Title: Compounds identified in a hot-water extract of Dendrobium officinale flowers

Dendrobium officinale is an orchid whose stems and flowers are used in Chinese traditional medicine and marketed for anti-aging benefits. Dried, powdered flowers were extracted in boiling water, freeze-dried, redissolved and analysed by reverse-phase UPLC with quadrupole time-of-flight tandem mass spectrometry in positive and negative modes. Compounds were named by matching retention times, fragment ions and formulas to reference standards, commercial databases and the literature.

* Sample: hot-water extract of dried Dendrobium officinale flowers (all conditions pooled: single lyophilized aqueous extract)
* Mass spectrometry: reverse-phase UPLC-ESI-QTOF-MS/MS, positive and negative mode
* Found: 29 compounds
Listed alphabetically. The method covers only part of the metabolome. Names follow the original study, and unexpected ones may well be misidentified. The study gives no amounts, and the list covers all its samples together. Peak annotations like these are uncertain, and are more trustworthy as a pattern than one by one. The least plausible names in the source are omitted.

* 1-O-(4-Coumaroyl)glucose
* 1-O-(4-Coumaroyl)glucose (tentative)
* 1-O-Caffeoylglucose
* 4'-O-Glucosylvitexin
* Adenosine
* Apigenin 6-C-arabinoside-8-C-xyloside
* Apigenin 6-C-arabinosyl-(1->2)-O-glucoside
* Apigenin 6-C-xyloside-8-C-arabinoside
* Apigenin 8-C-(2''-glucosyl)arabinoside
* Astragalin
* Baimaside
* Isoquercitrin
* Isorhamnetin 3-O-glucoside
* Kaempferol 3-(6''-malonyl)glucoside
* Kaempferol 3-O-rutinoside
* Lucenin 1
* Lucenin 1 (tentative)
* Lucenin 3
* Luteolin 7-glucoside
* N-(1-Deoxy-1-fructosyl)leucine
* Neoschaftoside
* Quercetin 3-(6''-malonyl-glucoside)
* Quercetin 3-(glucosylrutinoside)
* Rutin
* Salicylic acid 2-O-glucoside
* Schaftoside
* Vicenin 2
* Vicenin III
* Vicenin-1

Most of the named compounds are flavone C-glycosides of apigenin and luteolin (vicenins, lucenins, schaftoside and neoschaftoside) and flavonol O-glycosides of quercetin, kaempferol and isorhamnetin, alongside hydroxycinnamoyl glucoses such as caffeoyl- and coumaroylglucose. Many of the C-glycosides are positional isomers that differ only in which sugar sits at C-6 or C-8, so names not checked against a standard are less certain. The Amadori compound N-(1-deoxy-1-fructosyl)leucine can arise from sugars and amino acids during drying or boiling, so it may not be present in the fresh flower.